## Phosphate (entries 1 to 193 of 387)

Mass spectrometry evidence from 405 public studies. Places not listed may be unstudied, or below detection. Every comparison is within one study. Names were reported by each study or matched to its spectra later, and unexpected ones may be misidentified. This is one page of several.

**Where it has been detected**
- blood plasma (Homo sapiens) [25 studies]
- blood serum (Mus musculus) [20 studies]
- liver (Mus musculus) [19 studies]
- blood serum (Homo sapiens) [16 studies]
- feces (Homo sapiens) [13 studies]
- feces (Mus musculus) [13 studies]
- blood plasma (Mus musculus) [8 studies]
- brain (Mus musculus) [8 studies]
- blood serum (Rattus norvegicus) [6 studies]
- urine (Homo sapiens) [5 studies]
- cecal contents (Mus musculus) [5 studies]
- root (Arabidopsis thaliana) [4 studies]
- hippocampus (Mus musculus) [4 studies]
- kidney (Mus musculus) [4 studies]
- heart (Mus musculus) [4 studies]
- gastrocnemius muscle (Mus musculus) [4 studies]
- cultured cells (Saccharomyces cerevisiae) [4 studies]
- cultured cells (Escherichia coli) [3 studies]
- cecal contents (Gallus gallus) [3 studies]
- saliva (Homo sapiens) [3 studies]
- breast milk (Homo sapiens) [3 studies]
- colon contents (Mus musculus) [3 studies]
- cecal contents (Rattus norvegicus) [3 studies]
- liver (Rattus norvegicus) [3 studies]
- cultured cells (Staphylococcus aureus) [3 studies]
- bloodstream form (Trypanosoma brucei) [3 studies]
- leaf (Arabidopsis thaliana) [2 studies]
- shoot (Arabidopsis thaliana) [2 studies]
- seed (Arabidopsis thaliana) [2 studies]
- rumen fluid (Bos taurus) [2 studies]
- milk (Bos taurus) [2 studies]
- cultured cells (Candida albicans) [2 studies]
- cultured cells (Chlamydomonas reinhardtii) [2 studies]
- larva (Danio rerio) [2 studies]
- head (Drosophila melanogaster) [2 studies]
- MDA-MB-231 cells (Homo sapiens) [2 studies]
- sputum (Homo sapiens) [2 studies]
- cultured cells (Klebsiella pneumoniae) [2 studies]
- promastigotes (Leishmania donovani) [2 studies]
- shoot (Lotus japonicus) [2 studies]
- tumor-associated macrophages (Mus musculus) [2 studies]
- skeletal muscle (Mus musculus) [2 studies]
- quadriceps muscle (Mus musculus) [2 studies]
- embryonic fibroblasts (Mus musculus) [2 studies]
- seed (Oryza sativa) [2 studies]
- grain (Oryza sativa) [2 studies]
- blood serum (Ovis aries) [2 studies]
- cultured cells (Pseudomonas putida) [2 studies]
- urine (Rattus norvegicus) [2 studies]
- tuber (Solanum tuberosum) [2 studies]
- blood serum (Sus scrofa) [2 studies]
- leaf (Agave americana) [1 study]
- skin (Ahaetulla prasina) [1 study]
- cultured cells (Alexandrium sp.) [1 study]
- leaf (Amaranthus caudatus) [1 study]
- seed (Amaranthus caudatus) [1 study]
- leaf (Amaranthus cruentus) [1 study]
- seed (Amaranthus cruentus) [1 study]
- leaf (Amaranthus hypochondriacus) [1 study]
- seed (Amaranthus hypochondriacus) [1 study]
- forelimb (Ambystoma mexicanum) [1 study]
- cultured cells (Amphidinium sp.) [1 study]
- leaf (Arabidopsis lyrata) [1 study]
- seedling (Arabidopsis thaliana) [1 study]
- cell suspension culture (Arabidopsis thaliana) [1 study]
- aerial parts (Arabidopsis thaliana) [1 study]
- root (Arachis hypogaea) [1 study]
- shoot (Arachis hypogaea) [1 study]
- mycelium (Aspergillus fumigatus) [1 study]
- conidia (Aspergillus nidulans) [1 study]
- polyp (Aurelia coerulea) [1 study]
- polyp (Aurelia coerulea with Bacillus paramycoides) [1 study]
- grain (Avena sativa) [1 study]
- taproot (Beta vulgaris) [1 study]
- hemolymph (Bombus terrestris) [1 study]
- liver (Bos grunniens) [1 study]
- rumen fluid (Bos grunniens) [1 study]
- jejunum (Bos grunniens) [1 study]
- jejunum (Bos grunniens with Escherichia coli) [1 study]
- jejunum (Bos grunniens with Escherichia coli with Pediococcus pentosaceus) [1 study]
- liver (Bos taurus) [1 study]
- jejunal contents (Bos taurus) [1 study]
- blood serum (Bos taurus) [1 study]
- urine (Bos taurus) [1 study]
- mammary gland (Bos taurus) [1 study]
- guard cells (Brassica napus) [1 study]
- shoot (Brassica napus) [1 study]
- copepodite (Calanus helgolandicus with Calanus finmarchicus) [1 study]
- leaf (Camellia sinensis) [1 study]
- tea infusion (Camellia sinensis) [1 study]
- cultured cells (Candida glabrata) [1 study]
- blood plasma (Capra hircus) [1 study]
- skin (Capra hircus) [1 study]
- rumen fluid (Capra hircus) [1 study]
- feces (Capra hircus) [1 study]
- seed (Chenopodium quinoa) [1 study]
- leaf (Chimonobambusa quadrangularis) [1 study]
- sperm (Crassostrea gigas) [1 study]
- oocytes (Crassostrea gigas) [1 study]
- CHO cells (Cricetulus griseus) [1 study]
- hypocotyl (Cucurbita moschata) [1 study]
- hindgut (Cyprinus carpio) [1 study]
- hindgut (Cyprinus carpio with Aeromonas hydrophila) [1 study]
- intestinal contents (Cyprinus carpio) [1 study]
- larva (Danio rerio with Streptococcus pneumoniae) [1 study]
- bulbil (Dioscorea polystachya) [1 study]
- cultured cells (Ditylum sp.) [1 study]
- whole body (Drosophila melanogaster) [1 study]
- leaf (Epimedium brevicornu) [1 study]
- leaf (Epimedium brevicornu with Aspergillus cristatus) [1 study]
- epidermis (Epinephelus fuscoguttatus x Epinephelus lanceolatus) [1 study]
- blood plasma (Equus caballus) [1 study]
- cultured cells (Euglena gracilis) [1 study]
- feces (Felis catus) [1 study]
- root (Fragaria x ananassa) [1 study]
- blood plasma (Gallus gallus) [1 study]
- blood plasma (Gallus gallus with Mycoplasma synoviae) [1 study]
- blood serum (Gallus gallus) [1 study]
- fruit peel (Garcinia mangostana) [1 study]
- fruit flesh (Garcinia mangostana) [1 study]
- hypocotyl (Glycine max with Rhizoctonia solani) [1 study]
- tempeh (Glycine max with Rhizopus sp.) [1 study]
- leaf (Glycine max) [1 study]
- root (Glycine max) [1 study]
- seed (Glycine max) [1 study]
- stem (Glycine max) [1 study]
- leaf (Glycine soja) [1 study]
- Ect1/E6E7 cells (Homo sapiens) [1 study]
- HEK293 cells (Homo sapiens) [1 study]
- liver (Homo sapiens) [1 study]
- iPSC-derived cardiomyocytes (Homo sapiens) [1 study]
- T47D cells (Homo sapiens) [1 study]
- HAP1 cells (Homo sapiens) [1 study]
- colorectal tumor (Homo sapiens) [1 study]
- carotid atherosclerotic plaque (Homo sapiens) [1 study]
- bronchoalveolar lavage fluid (Homo sapiens with Mycoplasma pneumoniae) [1 study]
- vagina (Homo sapiens) [1 study]
- bronchoalveolar lavage fluid (Homo sapiens) [1 study]
- colostrum (Homo sapiens) [1 study]
- endometrial cancer cells (Homo sapiens) [1 study]
- diabetic foot ulcer (Homo sapiens with Staphylococcus aureus) [1 study]
- left atrial appendage (Homo sapiens) [1 study]
- synovial fluid (Homo sapiens) [1 study]
- thrombus (Homo sapiens) [1 study]
- skin fibroblasts (Homo sapiens) [1 study]
- tear fluid (Homo sapiens) [1 study]
- kidney (Homo sapiens) [1 study]
- Hep3B cells (Homo sapiens) [1 study]
- gastric cancer cell lines (Homo sapiens) [1 study]
- A2780/DDP cells (Homo sapiens) [1 study]
- breast (Homo sapiens) [1 study]
- bronchial epithelial lining fluid (Homo sapiens) [1 study]
- nasal lavage fluid (Homo sapiens) [1 study]
- Ramos cells (Homo sapiens) [1 study]
- B cells (Homo sapiens) [1 study]
- B cells (Homo sapiens with Human gammaherpesvirus 4) [1 study]
- Jurkat cells (Homo sapiens) [1 study]
- PC-3M cells (Homo sapiens) [1 study]
- blood plasma (Homo sapiens with Plasmodium falciparum) [1 study]
- skin (Homo sapiens) [1 study]
- patient-derived xenograft tumor (Homo sapiens with Mus musculus) [1 study]
- meconium (Homo sapiens) [1 study]
- leukocytes (Homo sapiens) [1 study]
- MCF-7 cells (Homo sapiens) [1 study]
- glioblastoma xenograft (Homo sapiens with Mus musculus) [1 study]
- neuroepithelial stem cells (Homo sapiens) [1 study]
- H9 embryonic stem cells (Homo sapiens) [1 study]
- pancreas (Homo sapiens) [1 study]
- Panc 10.05 cells (Homo sapiens) [1 study]
- beer residue (Hordeum vulgare with Triticum dicoccon) [1 study]
- leaf (Hordeum vulgare) [1 study]
- grain (Hordeum vulgare) [1 study]
- ISE6 cells (Ixodes scapularis) [1 study]
- ISE6 cells (Ixodes scapularis with Anaplasma phagocytophilum) [1 study]
- ISE6 cells (Ixodes scapularis with Borrelia burgdorferi) [1 study]
- ISE6 cells (Ixodes scapularis with Rickettsia buchneri) [1 study]
- flower (Kalanchoe fedtschenkoi) [1 study]
- shoot tip (Kalanchoe fedtschenkoi) [1 study]
- root tip (Kalanchoe fedtschenkoi) [1 study]
- stem (Kalanchoe fedtschenkoi) [1 study]
- mycelium (Kitasatospora aureofaciens) [1 study]
- promastigotes (Leishmania lainsoni) [1 study]
- axenic amastigotes (Leishmania lainsoni) [1 study]
- shoot (Lotus burttii) [1 study]
- shoot (Lotus corniculatus) [1 study]
- shoot (Lotus creticus) [1 study]
- shoot (Lotus filicaulis) [1 study]
- shoot (Lotus tenuis) [1 study]
- shoot (Lotus uliginosus) [1 study]
- forewing (Lycorma delicatula) [1 study]
- colon (Macaca fascicularis) [1 study]
- flower bud (Malus domestica) [1 study]
- feces (Manis javanica with Manis pentadactyla) [1 study]